# PC 16:1_18:0

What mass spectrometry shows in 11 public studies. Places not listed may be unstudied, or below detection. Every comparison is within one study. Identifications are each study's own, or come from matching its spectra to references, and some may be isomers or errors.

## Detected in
- skin (Anas platyrhynchos)  1 study
- epidermis (Epinephelus fuscoguttatus x Epinephelus lanceolatus)  1 study
- HEK293T cells (Homo sapiens)  1 study
- bronchoalveolar lavage fluid (Homo sapiens)  1 study
- oropharynx (Homo sapiens)  1 study
- uterine fluid (Homo sapiens)  1 study
- breast cancer cell lines (Homo sapiens)  1 study
- embryonic fibroblasts (Mus musculus)  1 study
- EO771 cells (Mus musculus)  1 study
- milk (Mus musculus)  1 study
- bone marrow-derived megakaryocytes (Mus musculus)  1 study

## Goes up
- day 3 vs day 1 of megakaryocyte differentiation — megakaryocytes differentiated in culture with thrombopoietin from bone marrow cells of C57BL/6J mice — 3.5-fold (n=3)
- day 7 vs day 1 of megakaryocyte differentiation — megakaryocytes differentiated in culture with thrombopoietin from bone marrow cells of C57BL/6J mice — 3.4-fold (n=3)
- palmitoleic acid (5 µM, 2 days) vs DMSO — mouse EO771 breast cancer cells — 1.8-fold (n=3)